Metabolites in mature grains of Amaranthus caudatus cultivar Coral Fountain

Whole mature grains of the grain amaranth Amaranthus caudatus cultivar Coral Fountain were ground under liquid nitrogen, freeze-dried and profiled by untargeted liquid chromatography–tandem mass spectrometry. Each sample pooled grain from several plants. Compounds were identified against a library of authentic standards. Amaranth grain is valued for its protein quality and micronutrients and is grown as a pseudocereal.

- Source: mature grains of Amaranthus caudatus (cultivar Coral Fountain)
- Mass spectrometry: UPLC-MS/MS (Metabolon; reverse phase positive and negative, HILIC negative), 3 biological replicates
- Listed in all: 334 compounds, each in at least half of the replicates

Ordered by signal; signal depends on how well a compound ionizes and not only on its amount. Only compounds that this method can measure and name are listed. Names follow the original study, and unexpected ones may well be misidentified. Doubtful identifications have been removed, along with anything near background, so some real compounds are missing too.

compound	found_in
Betaine	3/3
Choline	3/3
Trigonelline	3/3
Sucrose	3/3
Tryptophan	3/3
Malic acid	3/3
PC 18:2_18:2	3/3
PC 18:1_18:2 (tentative)	3/3
Glycerophosphocholine	3/3
PC 16:0_18:2	3/3
Glutamic acid	3/3
PC 18:1_18:1	3/3
PC 16:0_18:1	3/3
Allantoin	3/3
Arginine	3/3
Raffinose	3/3
Dehydrophytosphingosine (tentative)	3/3
Isoleucine	3/3
Glutamine	3/3
Methionine	3/3
Alanine	3/3
N6,N6,N6-Trimethyllysine	3/3
Phenylalanine	3/3
Citric acid	3/3
Oleic acid or Vaccenic acid	3/3
Aspartic acid	3/3
Asparagine	3/3
Proline	3/3
DG 18:2_18:2 (tentative)	3/3
LPC 18:2	3/3
PI 16:0_18:2	3/3
gamma-Tocopherol or beta-Tocopherol	3/3
Linoleic acid	3/3
Stachyose	3/3
Lysine	3/3
Succinic acid	3/3
Adenosine	3/3
LPC 18:1	3/3
Valine	3/3
PE 18:2_18:2 (tentative)	3/3
PE 18:1_18:2 (tentative)	3/3
PE 16:0_18:2	3/3
Leucine	3/3
myo-Inositol	3/3
PI 16:0_18:1 (tentative)	3/3
Malonic acid	3/3
DG 18:1_18:2	3/3
PI 18:2_18:2 (tentative)	3/3
delta-Tocopherol	3/3
Tyrosine	3/3
LPC 16:0	3/3
Galactonic acid	3/3
PE 16:0_18:1	3/3
PI 18:1_18:2 (tentative)	3/3
Glycerophosphoinositol (tentative)	3/3
PE 18:1_18:1	3/3
Ribonic acid	3/3
4-Guanidinobutanoic acid	3/3
Arabonic acid or Xylonic acid	3/3
MGDG 18:2_18:2 (tentative)	3/3
PG 16:0_18:2	3/3
Threonine	3/3
Pipecolic acid	3/3
Gentisic acid 5-glucoside	3/3
Methyl phosphate	3/3
Pantothenic acid	3/3
Uridine	3/3
Gluconic acid	3/3
2-Isopropylmalic acid	3/3
DG 16:0_18:2 (tentative)	3/3
DGDG 18:2_18:2 (tentative)	3/3
Serine	3/3
Adenine	3/3
Phosphate	3/3
Phosphocholine	3/3
LPE 18:2 (tentative)	3/3
MG 16:0	3/3
Pyroglutamic acid	3/3
Glycine	3/3
N,N-Dimethyl-5-aminovaleric acid	3/3
PC 18:0_18:1	3/3
MG 18:1	3/3
Mannonic acid (tentative)	3/3
2-Pyrrolidinone	3/3
LPC 18:2 (tentative)	3/3
Glucose	3/3
Dopamine	3/3
MG 18:2	3/3
Sulfate (tentative)	3/3
Methionine sulfoxide	3/3
PG 18:1_18:2 (tentative)	3/3
Mannitol or Sorbitol	3/3
PI 18:1_18:1	3/3
Pyridoxal	3/3
Glutathione	3/3
Sphingadienine	3/3
Threonic acid	3/3
LPE 18:1	3/3
Phytosphingosine	3/3
PG 16:0_18:1	3/3
Digalactosylglycerol (tentative)	3/3
Kynurenic acid	3/3
Erythronic acid (tentative)	3/3
N5-Acetylornithine	3/3
Pentonic acid (tentative)	3/3
Glycerophosphoglycerol	3/3
Nicotinic acid riboside	3/3
Saccharopine	3/3
PC 18:2_18:3 (tentative)	3/3
Glyceric acid	3/3
2-Hydroxybehenic acid	3/3
PC 16:0_16:1 (tentative)	3/3
4-Pyridoxic acid	3/3
LPI 18:2 (tentative)	3/3
Aconitic acid	3/3
Galactinol	3/3
beta-Alanine	3/3
Pyridoxamine	3/3
Oleoyl ethanolamide	3/3
PC 16:0_16:0	3/3
Glutamic acid 5-methyl ester	3/3
Fructose	3/3
DG 18:2_18:3 (tentative)	3/3
LPI 16:0	3/3
LPE 16:0	3/3
Gulonic acid (tentative)	3/3
13-HODE or 9-HODE	3/3
Glycerophosphoethanolamine	3/3
Salicylic acid	3/3
Nicotinic acid	3/3
PA 18:2_18:2 (tentative)	3/3
gamma-Glu-Cys	3/3
Oxalic acid	3/3
Lyxonic acid	3/3
PS 16:0_18:2	3/3
Arabitol or Xylitol	3/3
Stachydrine	3/3
FA 18:3	3/3
Methylsuccinic acid	3/3
Histidine	3/3
Fumaric acid	3/3
Linoleoyl ethanolamide	3/3
LPI 18:1	3/3
2-Hydroxypalmitic acid	3/3
Glycerol	3/3
Allantoic acid	3/3
Xanthosine	3/3
Quinic acid	3/3
PG 18:1_18:1	3/3
3-Hydroxy-3-methylglutaric acid	3/3
DGDG 16:0_18:2 (tentative)	3/3
Methyl glucopyranoside	3/3
2,6-Dihydroxybenzoic acid	3/3
Xanthine	3/3
Citrulline	3/3
alpha-Tocopherol	3/3
LPC 18:0	3/3
Guanosine	3/3
Tryptamine	3/3
Cytidine	3/3
Guanine	3/3
N-Methylproline	3/3
Indole-3-acetyl-aspartic acid	3/3
Maleic acid	3/3
PC 18:1_20:1 (tentative)	3/3
N-Monomethylarginine	3/3
Cytosine	3/3
Hypotaurine	3/3
N-Acetylglucosamine or N-Acetylgalactosamine	3/3
MGDG 18:2_18:3 (tentative)	3/3
DGDG 18:2_18:3 (tentative)	3/3
MGDG 16:0_18:2 (tentative)	3/3
Octadecenedioic acid	3/3
DG 18:1_18:1 (tentative)	3/3
PA 16:0_18:2 (tentative)	3/3
Thioproline	3/3
PI 18:0_18:1 (tentative)	3/3
12,13-DiHOME	3/3
S-Adenosylhomocysteine	3/3
1-Methyladenine	3/3
Deoxyadenosine	3/3
2-Hydroxyadipic acid	3/3
LPG 18:2 (tentative)	3/3
Kynurenine	3/3
N-Acetylserine	3/3
1-Methyladenosine	3/3
Nicotianamine	3/3
Carotene diol	3/3
Pi-Methylimidazoleacetic acid	3/3
3-Hydroxyhexadecanoic acid	3/3
Maltitol or Lactitol or Cellobiitol or Palatinitol	3/3
PE 18:0_18:1	3/3
PE 18:2_18:3 (tentative)	3/3
N6,N6-Dimethyllysine	2/3
LPG 18:1 (tentative)	3/3
Sphinganine	3/3
3-Hydroxymyristic acid	3/3
Ornithine	3/3
Verbascose	3/3
Indole-3-carboxaldehyde	3/3
Dimethylethanolamine	3/3
Cysteine	3/3
Palmitoylethanolamide	3/3
2-Oxoglutaric acid	3/3
Hypoxanthine	3/3
4-Methyl-5-thiazoleethanol	3/3
PC 16:1_18:3 (tentative)	3/3
DG 16:0_18:1 (tentative)	3/3
Glutaric acid	3/3
N-Acetylproline	3/3
Hexadecanedioic acid	3/3
AMP	2/3
Dimethylglycine	3/3
PC 16:0_18:2;O (tentative)	3/3
LPC 18:1 (tentative)	3/3
Cer 18:0;O3/16:0	3/3
Glutathione disulfide	3/3
Carnitine	3/3
DG 16:0_18:3 (tentative)	3/3
2-Methylcitric acid or Homocitric acid	3/3
Thymidine	3/3
PC 38:2 (tentative)	3/3
DG 18:0_18:2 (tentative)	3/3
Urea	3/3
PE 16:0_16:1 (tentative)	3/3
LPG 16:0 (tentative)	3/3
7-Methylguanine	3/3
Lys-Ala	3/3
3-Aminoisobutyric acid	3/3
Ribitol	3/3
5'-Methylthioadenosine	3/3
Heme	3/3
LPE 18:1 (tentative)	3/3
Glucuronic acid	2/3
2-Hydroxyeicosanoic acid (tentative)	3/3
Azelaic acid	3/3
3-Hydroxyadipic acid	3/3
3-Methylglutaconic acid	3/3
FA 22:1	3/3
LPC 18:3 (tentative)	3/3
2-Hydroxyglutaric acid	3/3
trans-4-Hydroxyproline	2/3
LPI 18:1 (tentative)	3/3
Feruloylquinic acid	3/3
Glycerol 3-phosphate	3/3
9,10-DiHOME	3/3
Tyramine	3/3
N-Acetylglutamic acid	3/3
Cys-Gly	3/3
Orotic acid	2/3
Inositol 1-phosphate	3/3
Pyroglutamylalanine (tentative)	3/3
N-Acetylputrescine	3/3
LPS 18:2 (tentative)	3/3
gamma-Glu-Gln	3/3
gamma-Glu-Ala	3/3
5-Methylthioribose (tentative)	3/3
LPI 18:0	3/3
Octadecadienedioic acid (tentative)	3/3
N6-Acetyllysine	3/3
FA 20:2	3/3
N-Acetylglutamine	3/3
Guanidoacetic acid	3/3
LPC 16:0 (tentative)	3/3
Salicylate glucoside	3/3
Cysteine-glutathione disulfide	3/3
5-Methyluridine	3/3
Pseudouridine	3/3
4-Hydroxybenzoic acid	3/3
4-Hydroxycinnamic acid	3/3
DGMG 18:2 (tentative)	3/3
Methylmalonic acid	2/3
N-Acetylalanine	2/3
Methionine sulfone	3/3
Benzoic acid	3/3
2,3-Dihydroxyisovaleric acid	2/3
FA 14:2 (tentative)	3/3
Dihydrouridine	3/3
Imidazoleacetic acid	3/3
LPC 14:0	3/3
DGDG 18:3_18:3	2/3
Docosanedioic acid	3/3
N2,N2-Dimethylguanosine	2/3
DG 34:3 (tentative)	2/3
Vanillic acid	3/3
LPC 16:1 (tentative)	3/3
Caffeic acid	3/3
Anthranilic acid	3/3
Deoxyuridine	3/3
4-Amino-5-hydroxymethyl-2-methylpyrimidine	3/3
LPA 18:1	3/3
2,3-Dihydroxy-2-methylbutanoic acid	2/3
Pyroglutamylvaline	3/3
S-Methylglutathione	3/3
N-Acetylasparagine	3/3
MGDG 18:3_18:3 (tentative)	2/3
Galactosylglycerol	3/3
6-Oxopiperidine-2-carboxylic acid	3/3
Cysteinesulfinic acid	2/3
N6-Carbamoylthreonyladenosine	3/3
LPC 20:1 (tentative)	2/3
N6-Methyladenosine	3/3
MGMG 18:2 (tentative)	3/3
Fructoselysine	3/3
PC 14:0_16:0	2/3
Inosine	3/3
Serotonin	3/3
PE 16:0_16:0 (tentative)	2/3
Ferulic acid	3/3
Gly-Val	3/3
gamma-Glu-Val	2/3
Hyperoside	2/3
5-Hydroxylysine	3/3
Deoxycytidine	3/3
Ile-Gly	3/3
3-Amino-2-piperidone	3/3
N6-Methyllysine	3/3
gamma-Glu-Met	3/3
Agmatine	3/3
gamma-Glu-His	3/3
2'-O-Methyluridine	3/3
N-Acetylmethionine	3/3
Leu-Gly	3/3
N-Acetylarginine	2/3
Thiamine	3/3
3-(3-Amino-3-carboxypropyl)uridine (tentative)	3/3
Nicotinamide riboside	2/3
N-Acetylhistidine	3/3
Gly-Leu	2/3
Indole-3-carboxylic acid	3/3
3-Indoleglyoxylic acid	3/3
Abscisic acid	3/3
Methyl indole-3-acetate	2/3
Oxindole-3-acetic acid	3/3

Glycine betaine, choline and trigonelline lead the list, ahead of sucrose, with phosphatidylcholines carrying linoleoyl and oleoyl chains as the most prominent lipids. The raffinose-family sugars raffinose and stachyose, free amino acids such as tryptophan, glutamate and isoleucine, and tocopherols also rank high. Signal intensities depend on how well each compound ionizes, so the ranking between chemically different compounds is approximate.